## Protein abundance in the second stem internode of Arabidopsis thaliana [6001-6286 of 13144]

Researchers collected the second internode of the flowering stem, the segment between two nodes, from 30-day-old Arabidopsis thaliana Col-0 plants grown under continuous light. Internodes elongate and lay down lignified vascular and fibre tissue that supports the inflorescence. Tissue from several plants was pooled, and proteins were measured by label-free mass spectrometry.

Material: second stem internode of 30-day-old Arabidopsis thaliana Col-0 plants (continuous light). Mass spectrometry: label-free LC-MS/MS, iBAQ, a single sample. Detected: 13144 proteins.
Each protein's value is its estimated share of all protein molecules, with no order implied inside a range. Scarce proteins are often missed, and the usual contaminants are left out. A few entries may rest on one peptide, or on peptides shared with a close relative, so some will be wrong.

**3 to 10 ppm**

| gene | protein |
| --- | --- |
| ABCB19 | ABC transporter B family member 19 |
| ABCC2 | ABC transporter C family member 2 |
| ABCG29 | ABC transporter G family member 29 |
| ACR5 | ACT domain-containing protein ACR5 |
| ADF1 | Actin-depolymerizing factor 1 |
| ADT2 | Arogenate dehydratase/prephenate dehydratase 2, chloroplastic |
| AGD4 | ADP-ribosylation factor GTPase-activating protein AGD4 |
| AHASS2 | Acetolactate synthase small subunit 2, chloroplastic |
| AK2 | Aspartokinase 2, chloroplastic |
| AL6 | PHD finger protein ALFIN-LIKE 6 |
| ALA3 | Phospholipid-transporting ATPase 3 |
| APRF1 | Protein ANTHESIS POMOTING FACTOR 1 |
| ARAC1 | Rac-like GTP-binding protein ARAC1 |
| ARASP | Membrane metalloprotease ARASP, chloroplastic |
| At1g03210 | Uncharacterized protein |
| At1g03400 | 1-aminocyclopropane-1-carboxylate oxidase homolog 4 |
| AT1G07030 |  |
| At1g09370 | Plant invertase/pectin methylesterase inhibitor superfamily protein |
| AT1G10300 |  |
| At1g14620 | Large ribosomal subunit protein mL46 |
| At1g14710 | (thale cress) hypothetical protein |
| At1g15860 | Defective in cullin neddylation protein |
| At1g16000 | GAG1At protein |
| At1g21010 | (thale cress) hypothetical protein |
| At1g22630 | Uncharacterized protein |
| At1g22960 | Pentatricopeptide repeat-containing protein At1g22960, mitochondrial |
| At1g27430 | GYF domain-containing protein |
| At1g32730 | Electron carrier/iron ion-binding protein |
| At1g35537 | Defensin-like protein 32 |
| At1g35830 | VQ motif-containing protein |
| At1g47820 | (thale cress) hypothetical protein |
| At1g61760 | Late embryogenesis abundant (LEA) hydroxyproline-rich glycoprotein family |
| At1g62600 | Flavin-containing monooxygenase FMO GS-OX-like 4 |
| At1g67410 | Exostosin family protein |
| At1g73170 | P-loop containing nucleoside triphosphate hydrolases superfamily protein |
| At1g73240 | Nucleoporin protein Ndc1-Nup protein |
| At1g73620 | Pathogenesis-related thaumatin superfamily protein |
| At1g75980 | Single hybrid motif superfamily protein |
| At1g77540 | Acetyltransferase At1g77540 |
| At1g80270 | Pentatricopeptide repeat-containing protein At1g80270, mitochondrial |
| AT1G80620 |  |
| At1g80940 | F23A5.30 protein |
| AT2G01710 |  |
| At2g04850 | Cytochrome b561 and DOMON domain-containing protein At2g04850 |
| At2g10950 | BSD domain-containing protein |
| At2g14045 | At2g14045 |
| At2g15270 | PRKR-interacting protein 1 |
| At2g16660 | (thale cress) hypothetical protein |
| At2g18245 | Alpha/beta-Hydrolases superfamily protein |
| At2g19340 | Uncharacterized protein At2g19340 |
| At2g21640 | Marker for oxidative stress response protein |
| At2g23930 | Probable small nuclear ribonucleoprotein G |
| At2g25730 | Zinc finger FYVE domain protein |
| At2g26340 | Expressed protein |
| At2g27260 | (thale cress) hypothetical protein |
| At2g31410 | Coiled-coil domain-containing protein 86 |
| At2g32150 | Haloacid dehalogenase-like hydrolase (HAD) superfamily protein |
| At2g32640 | Uncharacterized protein At2g32640 |
| At2g33585 | Subtilisin-like protease |
| At2g35920 | DExH-box ATP-dependent RNA helicase DExH1 |
| At2g37020 | Translin family protein |
| At2g37990 | Ribosome biogenesis regulatory protein homolog |
| At2g41380 | (thale cress) hypothetical protein |
| At2g41945 | (thale cress) hypothetical protein |
| At2g43235 | Phosphoribosylformylglycinamidine synthase |
| At2g43620 | Endochitinase At2g43620 |
| At2g43720 | FAM136A-like protein (DUF842) |
| At2g47250 | Probable pre-mRNA-splicing factor ATP-dependent RNA helicase DEAH3 |
| At3g01380 | GPI ethanolamine phosphate transferase 1 |
| At3g01590 | glucose-6-phosphate 1-epimerase |
| At3g02930 | WEB family protein At3g02930, chloroplastic |
| At3g05760 | AT3g05760/F10A16_5 |
| AT3G06670 |  |
| At3g07030 | Alba DNA/RNA-binding protein |
| At3g09050 | 8-amino-7-oxononanoate synthase |
| At3g14620 | Putative cytochrome P450 |
| AT3G14900 |  |
| At3g15590 | Pentatricopeptide repeat-containing protein At3g15590, mitochondrial |
| At3g15650 | Alpha/beta-Hydrolases superfamily protein |
| At3g15940 | Glycosyl transferase family 1 domain-containing protein |
| At3g16565 | Threonyl and alanyl tRNA synthetase second additional domain-containing protein |
| At3g17160 | At3g17160 |
| At3g19120 | AT3g19120/MVI11_3 |
| At3g19810 | Large ribosomal RNA subunit accumulation protein YCED homolog 1, chloroplastic |
| At3g25440 | Uncharacterized CRM domain-containing protein At3g25440, chloroplastic |
| At3g25940 | DNA-directed RNA polymerase subunit |
| At3g28670 | At3g28670 |
| At3g47610 | (thale cress) hypothetical protein |
| At3g51010 | (thale cress) hypothetical protein |
| At3g51980 | Nucleotide exchange factor Fes1 domain-containing protein |
| At3g53650 | Histone H2B.8 |
| At3g55960 | (thale cress) hypothetical protein |
| At3g61180 | RING-type E3 ubiquitin transferase |
| At4g01650 | Polyketide cyclase / dehydrase and lipid transport protein |
| At4g08690 | (thale cress) hypothetical protein |
| AT4G10030 |  |
| At4g10970 | Ribosome maturation factor |
| AT4G11990 |  |
| At4g12070 | Uncharacterized protein At4g12070/F16J13_140 |
| At4g13500 | At4g13500 |
| At4g16580 | Probable protein phosphatase 2C 55 |
| At4g18070 | AT4G18070 protein |
| AT4G21445 |  |
| At4g22290 | (thale cress) hypothetical protein |
| At4g22530 | S-adenosyl-L-methionine-dependent methyltransferases superfamily protein |
| At4g26650 | HnRNP-like protein |
| At4g28025 | Uncharacterized protein At4g28025 |
| At4g29270 | Acid phosphatase |
| At4g30900 | Endonuclease/exonuclease/phosphatase domain-containing protein |
| At4g31170 | non-specific serine/threonine protein kinase |
| At4g31360 | Uncharacterized protein AT4g31360 |
| At4g33380 | Apple domain-containing protein |
| At4g37020 | Uncharacterized protein |
| At4g39420 | Spatacsin carboxy-terminus protein |
| At5g01710 | Methyltransferase |
| At5g05570 | V-SNARE coiled-coil homology domain-containing protein |
| At5g08200 | At5g08200 |
| At5g09880 | Splicing factor-like protein |
| At5g10950 | Tudor/PWWP/MBT superfamily protein |
| At5g11970 | ABC family ABC transporter, putative (DUF3511) |
| At5g12240 | Uncharacterized protein |
| At5g13720 | Uncharacterized protein At5g13720 |
| At5g14430 | Probable methyltransferase PMT9 |
| At5g15680 | (thale cress) hypothetical protein |
| AT5G15802 |  |
| At5g17010 | D-xylose-proton symporter-like 2 |
| At5g17060 | ADP-ribosylation factor |
| At5g18230 | Uncharacterized protein At5g18230 |
| At5g20870 | glucan endo-1,3-beta-D-glucosidase |
| At5g22080 | Chaperone DnaJ-domain superfamily protein |
| At5g26110 | non-specific serine/threonine protein kinase |
| At5g27990 | Pre-rRNA-processing protein TSR2 |
| At5g37540 | Peptidase A1 domain-containing protein |
| At5g38840 | FHA domain-containing protein |
| At5g41870 | At5g41870 |
| AT5G42000 |  |
| At5g42660 | TOD1/MUCI70 glycosyltransferase-like domain-containing protein |
| At5g45510 | Probable disease resistance protein At5g45510 |
| At5g46230 | Uncharacterized protein At5g46230 |
| At5g46420 | Uncharacterized protein At5g46420 |
| At5g48840 | Pantoate--beta-alanine ligase |
| At5g49400 | (thale cress) hypothetical protein |
| At5g50100 | Uncharacterized protein At5g50100, chloroplastic |
| At5g53045 | At5g53043 |
| At5g55640 | (thale cress) hypothetical protein |
| At5g55670 | (thale cress) hypothetical protein |
| At5g56730 | Zinc protease PQQL-like |
| At5g58770 | Dehydrodolichyl diphosphate synthase 2 |
| At5g59540 | 1-aminocyclopropane-1-carboxylate oxidase homolog 12 |
| At5g62840 | Phosphoglycerate mutase family protein |
| At5g64160 | (thale cress) hypothetical protein |
| At5g66810 | CTLH domain-containing protein |
| ATG16 | Autophagy-related protein 16 |
| ATG4B | Cysteine protease ATG4b |
| ATG8F | Autophagy-related protein 8f |
| ATI1 | ATG8-interacting protein 1 |
| AXL1 | NEDD8-activating enzyme E1 regulatory subunit AXL |
| BAS | Beta-amyrin synthase |
| BLI | Protein BLISTER |
| BOR3 | Probable boron transporter 3 |
| BSK6 | Serine/threonine-protein kinase BSK6 |
| BZIP16 | bZIP transcription factor 16 |
| BZIP30 | bZIP transcription factor 30 |
| CAT8 | Cationic amino acid transporter 8, vacuolar |
| CBSDUF3 | DUF21 domain-containing protein At2g14520 |
| CCZ1B | Vacuolar fusion protein CCZ1 homolog B |
| CER1 | Very-long-chain aldehyde decarbonylase CER1 |
| CESA2 | Cellulose synthase A catalytic subunit 2 [UDP-forming] |
| CID10 | Polyadenylate-binding protein-interacting protein 10 |
| CKL5 | Casein kinase 1-like protein 5 |
| CLC-G | Putative chloride channel-like protein CLC-g |
| CPK28 | Calcium-dependent protein kinase 28 |
| CPK8 | Calcium-dependent protein kinase 8 |
| CRK17 | Cysteine-rich receptor-like protein kinase 17 |
| CRPK1 | Cold-responsive protein kinase 1 |
| CRWN3 | Protein CROWDED NUCLEI 3 |
| CSLC6 | Probable xyloglucan glycosyltransferase 6 |
| CSLG2 | Cellulose synthase-like protein G2 |
| CYP71B20 | Cytochrome P450 71B20 |
| CYP71B34 | Cytochrome P450 71B34 |
| CYP734A1 | Cytochrome P450 734A1 |
| CYP81F1 | Cytochrome P450 81F1 |
| DCAF1 | DDB1- and CUL4-associated factor homolog 1 |
| DIT2-2 | Dicarboxylate transporter 2.2, chloroplastic |
| EFR | LRR receptor-like serine/threonine-protein kinase EFR |
| ELP5 | Elongator complex protein 5 |
| ENAP1 | Trihelix transcription factor ENAP1 |
| ERD6 | Sugar transporter ERD6 |
| FAD7 | sn-2 acyl-lipid omega-3 desaturase (ferredoxin), chloroplastic |
| FKBP53 | Peptidyl-prolyl cis-trans isomerase FKBP53 |
| FPP6 | Filament-like plant protein 6 |
| FTCD-L | Formiminotransferase cyclodeaminase-like protein |
| FTSH10 | ATP-dependent zinc metalloprotease FTSH 10, mitochondrial |
| GALT1 | Beta-1,3-galactosyltransferase GALT1 |
| GASA4 | Gibberellin-regulated protein 4 |
| GLO3 | Peroxisomal (S)-2-hydroxyacid oxidase GLO3 |
| GNAT5 | GCN5-related N-acetyltransferase 5, chloroplastic |
| GONST3 | GDP-mannose transporter GONST3 |
| HEMA2 | Glutamyl-tRNA reductase 2, chloroplastic |
| HIPL1 | HIPL1 protein |
| HOP3 | Hsp70-Hsp90 organizing protein 3 |
| HRD1A | ERAD-associated E3 ubiquitin-protein ligase HRD1A |
| HSL1 | Receptor-like protein kinase HSL1 |
| ICR2 | Interactor of constitutive active ROPs 2, chloroplastic |
| ICR4 | Interactor of constitutive active ROPs 4 |
| IDN2 | Protein INVOLVED IN DE NOVO 2 |
| IQD14 | Protein IQ-DOMAIN 14 |
| IYO | Transcriptional elongation regulator MINIYO |
| JAR1 | Jasmonoyl--L-amino acid synthetase JAR1 |
| JOX1 | Jasmonate-induced oxygenase 1 |
| KCS11 | 3-ketoacyl-CoA synthase 11 |
| KIN14N | Kinesin-like protein KIN-14N |
| KLCR3 | Protein KINESIN LIGHT CHAIN-RELATED 3 |
| KNAT1 | Homeobox protein knotted-1-like 1 |
| LAC6 | Laccase-6 |
| LIP1 | Lipoyl synthase, mitochondrial |
| LPCAT2 | Lysophospholipid acyltransferase 2 |
| LSG1-1 | GTPase LSG1-1 |
| LSM3A | Sm-like protein LSM3A |
| MAMYB | Transcription factor MAMYB |
| MENG | 2-phytyl-1,4-beta-naphthoquinone methyltransferase, chloroplastic |
| MFDX1 | Adrenodoxin-like protein 1, mitochondrial |
| MIP2 | MAG2-interacting protein 2 |
| MORC1 | Protein MICRORCHIDIA 1 |
| MPK20 | Mitogen-activated protein kinase 20 |
| NAKR1 | Protein SODIUM POTASSIUM ROOT DEFECTIVE 1 |
| NAR1 | Protein NAR1 |
| NIFU3 | NifU-like protein 3, chloroplastic |
| NPF1.2 | Protein NRT1/ PTR FAMILY 1.2 |
| NRPB10 | DNA-directed RNA polymerases II, IV and V subunit 10 |
| NSRA | Nuclear speckle RNA-binding protein A |
| NUP1 | Nuclear pore complex protein NUP1 |
| NUP35 | Nuclear pore complex protein NUP35 |
| NUP43 | Nuclear pore complex protein NUP43 |
| NUP88 | Nuclear pore complex protein NUP88 |
| OFUT30 | O-fucosyltransferase 30 |
| OXA1 | Mitochondrial inner membrane protein OXA1 |
| PAO2 | Polyamine oxidase 2 |
| PAP22 | Purple acid phosphatase 22 |
| PAT14 | Probable protein S-acyltransferase 14 |
| PBS1 | Serine/threonine-protein kinase PBS1 |
| PCMP-H66 | Pentatricopeptide repeat-containing protein At2g15690, mitochondrial |
| PDCB5 | PLASMODESMATA CALLOSE-BINDING PROTEIN 5 |
| PDF1A | Peptide deformylase 1A, chloroplastic/mitochondrial |
| PDP3 | PWWP domain-containing protein 3 |
| PER51 | Peroxidase 51 |
| PER63 | Peroxidase 63 |
| PGL1 | Probable 6-phosphogluconolactonase 1 |
| PIR | Protein PIR |
| POLA2 |  |
| PRA1A1 | PRA1 family protein A1 |
| PRA1F2 | PRA1 family protein F2 |
| PRT1 | E3 ubiquitin-protein ligase PRT1 |
| PUB44 | U-box domain-containing protein 44 |
| REIL2 | Cytoplasmic 60S subunit biogenesis factor REI1 homolog 2 |
| RFK1 | Probable LRR receptor-like serine/threonine-protein kinase At1g29720 |
| RH7 | DEAD-box ATP-dependent RNA helicase 7 |
| RIC2 | CRIB domain-containing protein RIC2 |
| RLP4 | Receptor-like protein 4 |
| RLP57 | Receptor-like protein 57 |
| RPP8L4 | Probable disease resistance RPP8-like protein 4 |
| RRP45B | Exosome complex component RRP45B |
| RWA3 | Protein REDUCED WALL ACETYLATION 3 |
| SAE1A | SUMO-activating enzyme subunit 1A |
| SAP11 | Zinc finger AN1 and C2H2 domain-containing stress-associated protein 11 |
| SOT12 | Cytosolic sulfotransferase 12 |
| SPD1 | Protein SEEDLING PLASTID DEVELOPMENT 1 |
| SRG1 | Protein SRG1 |
| SRM1 | Transcription factor SRM1 |
| SS3 | Starch synthase 3, chloroplastic/amyloplastic |
| SULTR1;1 | Sulfate transporter 1.1 |
| SYN4 | Sister chromatid cohesion 1 protein 4 |
| TCX5 | Protein tesmin/TSO1-like CXC 5 |
| TERC | Thylakoid membrane protein TERC, chloroplastic |
| THO6 | THO complex subunit 6 |
| TMKL1 | Putative kinase-like protein TMKL1 |
| TRX1 | Thioredoxin H1 |
| TRZ2 | tRNase Z TRZ2, chloroplastic |
| UGE2 | UDP-glucose 4-epimerase 2 |
| VIP5 | Protein RTF1 homolog |
| VPS2.3 | Vacuolar protein sorting-associated protein 2 homolog 3 |
| WAVH2 | Probable E3 ubiquitin-protein ligase WAVH2 |
| WCRKC2 | Thioredoxin-like 3-2, chloroplastic |
| WIP3 | WPP domain-interacting protein 3 |
| WRKY27 | Probable WRKY transcription factor 27 |
| XTH10 | Probable xyloglucan endotransglucosylase/hydrolase protein 10 |